TG 12:0_16:1_18:1

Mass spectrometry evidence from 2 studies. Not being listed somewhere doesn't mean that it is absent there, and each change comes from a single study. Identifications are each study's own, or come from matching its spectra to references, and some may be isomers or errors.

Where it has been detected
- liver (Mus musculus); 1 study
- milk (Mus musculus); 1 study

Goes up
- hepatocyte PGC-1α4 overexpression vs Alb-Cre control, females on MASLD diet [liver of female mice fed a high-fat, high-fructose, cholesterol-rich diet]: 4.1x (n=10)
- hepatocyte PGC-1α4 overexpression vs Alb-Cre control, males on MASLD diet [liver of male mice fed a high-fat, high-fructose, cholesterol-rich diet]: 2.3x (n=11)